**S-Methylmethionine**

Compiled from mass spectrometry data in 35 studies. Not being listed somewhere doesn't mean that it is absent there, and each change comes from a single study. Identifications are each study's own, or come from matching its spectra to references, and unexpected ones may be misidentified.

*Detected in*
  blood plasma (Homo sapiens) — 8 studies
  blood serum (Mus musculus) — 5 studies
  blood serum (Homo sapiens) — 4 studies
  liver (Mus musculus) — 3 studies
  gastrocnemius muscle (Mus musculus) — 2 studies
  leaf (Amaranthus caudatus) — 1 study
  leaf (Amaranthus cruentus) — 1 study
  leaf (Amaranthus hypochondriacus) — 1 study
  seed (Amaranthus hypochondriacus) — 1 study
  leaf (Arabidopsis thaliana) — 1 study
  leaf (Arabidopsis thaliana with Botrytis cinerea) — 1 study
  taproot (Beta vulgaris) — 1 study
  tea infusion (Camellia sinensis) — 1 study
  urine (Homo sapiens) — 1 study
  feces (Homo sapiens) — 1 study
  blood plasma (Mus musculus) — 1 study
  feces (Mus musculus) — 1 study
  placenta (Mus musculus) — 1 study
  fetal serum (Mus musculus) — 1 study
  quadriceps muscle (Mus musculus) — 1 study
  blood serum (Rattus norvegicus) — 1 study
  leaf (Solanum lycopersicum) — 1 study
  blood serum (Sus scrofa) — 1 study
  leaf (Vitis vinifera) — 1 study
  fermented vegetable (microbial community with Brassica napus with Allium chrysanthum) — 1 study

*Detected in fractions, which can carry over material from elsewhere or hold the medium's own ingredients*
  cell suspension culture, soluble fraction (Arabidopsis thaliana) — 1 study

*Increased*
  postnatal day 56 vs postnatal day 21, vehicle-treated — liver of C57BL/6 mice — 2.6x (n=6)
  120 d storage at 5 °C vs at harvest — taproots of greenhouse-grown sugarbeet (Beta vulgaris) plants — 3.1x (n=6)
  40 d storage at 12 °C vs at harvest — taproots of greenhouse-grown sugarbeet (Beta vulgaris) plants — 3.4x (n=6)
  120 d storage at 12 °C vs at harvest — taproots of greenhouse-grown sugarbeet (Beta vulgaris) plants — 4.6x (n=6)

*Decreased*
  ultra-processed diet vs unprocessed diet (2 weeks each, crossover) — fasting blood plasma of adults in an inpatient feeding trial — 4.4x (n=20)
  calorie restriction (fasted overnight) vs ad libitum feeding (not fasted) — blood serum of 87-week-old female C57BL/6J mice — 1.5x (n=8)
  cultivar Emerald Tassels vs Coral Fountain — leaves of 2-month-old greenhouse-grown Amaranthus caudatus plants — 2.1x (n=3)
  esca scorched leaves vs healthy vines — leaves of field-grown Vitis vinifera 'Malvasia Fina' vines — 2.5x (n=6)
  esca scorched vs chlorotic leaves — leaves of field-grown Vitis vinifera 'Malvasia Fina' vines — 3.8x (n=6)
  ultra-processed diet vs unprocessed diet (2 weeks each, crossover) — urine (spot and 24-h) of adults in an inpatient feeding trial — 11x (n=20)